Amino acids and related metabolites in cultured mouse eosinophils treated with DMSO vehicle

Mouse eosinophils were grown in culture and exposed to DMSO, the solvent used to deliver drugs such as cathepsin L inhibitors. The cells were washed, extracted and measured with a targeted panel covering amino acids and related small molecules, including the arginine-derived metabolites ornithine, citrulline and putrescine. Arginase 1 converts arginine to ornithine, a pathway the study links to eosinophil activation in allergic airway inflammation.

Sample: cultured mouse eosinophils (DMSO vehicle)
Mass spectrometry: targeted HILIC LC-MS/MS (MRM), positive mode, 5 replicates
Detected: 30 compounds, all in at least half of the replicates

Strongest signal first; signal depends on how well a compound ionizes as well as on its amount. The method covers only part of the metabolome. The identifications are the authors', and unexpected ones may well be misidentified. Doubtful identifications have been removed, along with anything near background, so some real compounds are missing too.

Choline; Taurine; Glutamic acid; Aspartic acid; Leucine; Valine; Glutamine; Glycine; Serine; Arginine; Lysine; Proline; Histidine; Alanine; Tyrosine.
Asparagine; Threonine; Phenylalanine; Isoleucine; Methionine; Hydroxyproline; Creatine; Tryptophan; Putrescine; Cysteine; Ornithine; Cystine; Citrulline; 2-Aminoadipic acid; Creatinine.

Choline gives the strongest signal, followed by taurine and the common amino acids glutamate and aspartate. Ornithine and citrulline, both products of arginine metabolism, register far below arginine itself.